Title: Positive-mode polar metabolites in human plasma after an overnight fast

Plasma was separated from venous blood of healthy young volunteers drawn after about 10 hours without food, and quenched at once in cold methanol. A set of identified polar compounds, mostly quaternary amines, acylcarnitines, modified amino acids and nucleosides, was measured by hydrophilic interaction LC-MS in positive ion mode.

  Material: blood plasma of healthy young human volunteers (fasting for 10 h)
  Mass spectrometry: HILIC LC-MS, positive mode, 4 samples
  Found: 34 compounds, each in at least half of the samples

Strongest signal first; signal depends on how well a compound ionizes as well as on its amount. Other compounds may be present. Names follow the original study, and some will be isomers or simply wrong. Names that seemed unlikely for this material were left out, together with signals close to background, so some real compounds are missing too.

  Carnitine
  Betaine
  Caffeine
  Stachydrine
  Glycerophosphocholine
  CAR 10:0
  Methylhistidine
  CAR 3:0
  CAR 4:0
  Glucosamine
  Trimethyllysine
  Methyllysine
  CAR 5:0
  Hypaphorine
  3-Carboxypropyl trimethylammonium
  CAR 12:0
  Kynurenine
  Dimethyllysine
  CAR 14:0
  CAR 8:0
  N-Acetylornithine
  CAR 6:0
  N-Acetylglucosamine
  Adenosine
  Adenine
  N-Acetylleucine
  N-Acetylcarnosine
  Cytidine
  Dimethylguanosine
  N-Acetylarginine
  N2-Acetyllysine
  N6-Acetyllysine
  S-Adenosylmethionine
  Hercynine

Carnitine and betaine lead the list. Caffeine ranks high, which fits the coffee and tea the volunteers were allowed. Stachydrine and hypaphorine are food-derived betaines, from citrus fruits and legumes respectively, so their levels depend on diet.